Polar metabolites in resting serum of untrained adult men

Venous serum was taken at rest after an overnight fast from healthy untrained men who served as controls in a study of athletes. Methanol extracts were analysed by untargeted reverse-phase UPLC-MS/MS in positive ion mode, using a method tuned for more hydrophilic compounds such as amino acids, carnitines and small nitrogenous metabolites.

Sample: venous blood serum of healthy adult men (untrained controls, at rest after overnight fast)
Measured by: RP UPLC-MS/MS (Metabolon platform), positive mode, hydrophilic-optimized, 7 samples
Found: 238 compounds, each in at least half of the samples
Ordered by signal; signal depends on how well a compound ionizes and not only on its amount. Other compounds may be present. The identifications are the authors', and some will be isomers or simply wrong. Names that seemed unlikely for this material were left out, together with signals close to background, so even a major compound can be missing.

Glutamine
Valine
Leucine
Isoleucine
Tryptophan
Carnitine
Phenylalanine
Proline
Lysine
Arginine
Tyrosine
Creatinine
Alanine
Ornithine
Creatine
Betaine
Threonine
Methionine
CAR 2:0
Urea
Stachydrine
Asparagine
Glutamic acid
Serine
1-Methylhistidine
Fructoselysine
Glycine
Choline
2-Aminobutyric acid
N6-Methyllysine
Taurine
Glycerophosphocholine
Citrulline
N-Methylproline
Hydroxyproline
Pipecolic acid
gamma-Glu-Gln
Kynurenine
N,N,N-Trimethyl-alanylproline betaine
N6,N6-Dimethyllysine
Dimethylglycine
5-Aminovaleric acid betaine
Aspartic acid
N6,N6,N6-Trimethyllysine
Deoxycarnitine
Homoarginine
Trimethylamine N-oxide
Adenosine
Trigonelline
CAR 3:0
beta-Alanine
Phosphate
3-Aminoisobutyric acid
3-Hydroxybutyric acid
2-Piperidone
CAR 4:0
S-Methylcysteine sulfoxide
N1-Methyl-4-pyridone-3-carboxamide
Caffeine
3-Hydroxystachydrine (tentative)
Pi-Methylimidazoleacetic acid
Hypaphorine
Guanidoacetic acid
Acetylglycine
Cysteine
Cysteine-glutathione disulfide
Betonicine
CAR 5:0
Imidazolelactic acid
Cystine
Serotonin
Urocanic acid
4-Acetamidobutanoic acid
Phosphocholine
Hypotaurine
Ergothioneine
N-Acetylserine
Theobromine
gamma-Glu-Val
1-Methylnicotinamide
N-Acetylcarnosine
N,N-Dimethyl-Pro-Pro
Glycerophosphoethanolamine
Cysteinylglycine disulfide
7-Methylguanine
gamma-Glu-Lys
epsilon-(gamma-Glutamyl)lysine
Indole-3-carboxaldehyde
Sarcosine
5-Methylthioribose (tentative)
N,N-Dimethylalanine
Methionine sulfoxide
6-Bromotryptophan
gamma-Glu-Gly
N-Acetylisoputreanine
N-Methylpipecolic acid
CAR 6:0
N1-Acetylspermidine or N8-Acetylspermidine
Acetoacetic acid
N-Acetylneuraminic acid
3-Hydroxyisobutyric acid
CAR 5:0;DC
N-Methylhydroxyproline (tentative)
N-Acetylglucosamine or N-Acetylgalactosamine
Cys-Gly
gamma-Glu-Thr
gamma-Glu-Met
gamma-Glu-His
Thioproline
Kynurenic acid
Argininic acid (tentative)
Mannitol or Sorbitol
1-Methyladenosine
Nicotinamide
5-Acetylamino-6-amino-3-methyluracil
gamma-Glu-Ser
Hydroxytrimethyllysine (tentative)
Cotinine
1-Methyl-4-imidazoleacetic acid
N-Acetylarginine
Phosphoethanolamine
Homostachydrine (tentative)
3-Methoxytyrosine
4-Guanidinobutanoic acid
Guanine
Galactosylhydroxylysine
1-Ribosylimidazoleacetic acid (tentative)
Hydroxyasparagine (tentative)
CAR 4:0;OH
5-Hydroxylysine
2'-O-Methylcytidine
Allantoin
gamma-Glutamyl-2-aminobutyric acid
Quinolinic acid
gamma-Glu-Phe
N-Acetylputrescine
CAR 8:0;OH
gamma-Glu-Ala
Pro-Gly
3-Amino-2-piperidone
Ethyl beta-D-glucopyranoside
Glycerol 3-phosphate
Methionine sulfone
gamma-Glu-Ile (tentative)
gamma-Glu-Cit (tentative)
AMP
3-Ureidopropionic acid
Picolinic acid
Tiglylcarnitine
Ectoine
2-Pyrrolidinone
Formiminoglutamic acid
beta-Guanidinopropionic acid
2-Oxoarginine (tentative)
N2-Acetyl-N6-methyllysine
Spermidine
Cysteinesulfinic acid
N2-Acetyl-N6,N6-dimethyllysine
Succinylcarnitine
1-Pyrroline-5-carboxylic acid
N-Acetylasparagine
N2,N2-Dimethylguanosine
CAR 6:0;DC
alpha-Amino-epsilon-caprolactam
2-Aminoadipic acid
3-Hydroxybutyrylglycine (tentative)
N-Acetyl-1-methylhistidine (tentative)
Indoleacetylcarnitine (tentative)
N-Acetylaspartylglutamic acid
N-Acetylglutamine
gamma-Glu-Trp
N-Acetylcitrulline
3-Methylglutarylcarnitine
5'-Methylthioadenosine
Cystathionine
Leu-Gly
CAR 8:0;DC
Oxindolylalanine
Argininosuccinic acid
Hercynine (tentative)
Dimethyl sulfone
Homocitrulline
Succinic acid
Phenylacetylcarnitine
S-Allylcysteine
3-Methylcytidine
Glutathione disulfide
N-Acetylleucine
S-(2-Carboxyethyl)cysteine
Pimeloylcarnitine or 3-Methyladipoylcarnitine
N-Acetylproline
Thr-Phe
Val-Leu
CAR 4:0;DC
Methyl indole-3-acetate
S-Methylmethionine
Imidazolepropionic acid
Pyridoxal
Quinic acid
N-Acetylisoleucine
S-Sulfocysteine
1-Methyluric acid
N-Acetylglucosaminylasparagine
CAR 6:0;OH
N-Acetylcadaverine
Anthranilic acid
CAR 3:0;DC
Imidazoleacetic acid
Benzoylcarnitine (tentative)
N,N-Dimethyl-5-aminovaleric acid
2-Hydroxyglutaric acid
Oxindole
Ethyl alpha-glucopyranoside
N-Carbamoylalanine
Pyrraline
Levulinoylcarnitine
1-Methylhistamine
cis-3,4-Methyleneheptanoylglycine
Phe-Gly
4-Hydroxyglutamic acid
Cytosine
1-Methylinosine
Glycerophosphoinositol (tentative)
Glycerophosphoserine (tentative)
Nicotinamide riboside
5-Hydroxymethyl-2-furoylcarnitine (tentative)
Phe-Ala
Leu-Gln (tentative)
N2-Acetylornithine
Indoleacetyl glutamine
Methylsuccinoylcarnitine
Theanine
Methyl phosphate
S-Carboxymethylcysteine
gamma-Glu-Glu
Methylguanidine
Guanidinosuccinic acid
N-Acetylmethionine sulfoxide

Glutamine, the branched-chain amino acids, tryptophan and carnitine give the strongest signals, with creatinine, creatine and urea also prominent. Diet-derived compounds such as stachydrine, trigonelline and caffeine appear as well, reflecting food and drink.